Plasma metabolites in rats with surgically induced knee osteoarthritis versus unoperated controls (negative-mode HILIC)

Knee osteoarthritis was induced in female Sprague Dawley rats by the modified Hulth method. In this procedure the anterior cruciate ligament is cut and the medial meniscus removed, which destabilises the joint and leads to cartilage degeneration. Plasma was collected eight weeks later and compared with plasma from unoperated rats by untargeted negative-mode HILIC mass spectrometry.

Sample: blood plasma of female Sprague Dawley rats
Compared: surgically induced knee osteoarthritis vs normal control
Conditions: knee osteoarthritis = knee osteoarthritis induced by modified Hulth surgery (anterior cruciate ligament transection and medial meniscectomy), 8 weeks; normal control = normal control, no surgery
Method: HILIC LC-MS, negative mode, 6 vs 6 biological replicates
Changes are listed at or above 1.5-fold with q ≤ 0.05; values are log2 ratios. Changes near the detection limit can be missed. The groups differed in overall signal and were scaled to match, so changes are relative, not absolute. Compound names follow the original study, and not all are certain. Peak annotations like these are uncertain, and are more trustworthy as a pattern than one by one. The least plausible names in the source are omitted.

Of 67 compounds compared, 2 were higher and 3 lower in “knee osteoarthritis” than in “normal control”.

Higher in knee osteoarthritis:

| Molecule | Log2 fold change | Consistent replicates |
| --- | --- | --- |
| 4-Hydroxyphenylacetic acid | +1.1 | 6/6 |
| Uridine | +0.6 | 6/6 |

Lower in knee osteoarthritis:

| Compound | Log2 fold change | Consistent replicates |
| --- | --- | --- |
| Phenyllactic acid | -1.7 | 6/6 |
| Anserine | -1.4 | 6/6 |
| Cinnamoylglycine | -0.8 | 6/6 |

Several of the changed compounds, including 4-hydroxyphenylacetic acid, phenyllactic acid and cinnamoylglycine, are aromatic metabolites that largely come from gut microbes. These move in opposite directions, so no single microbial shift explains them. The controls had no surgery at all, so some differences may reflect the operation and its recovery rather than joint degeneration itself.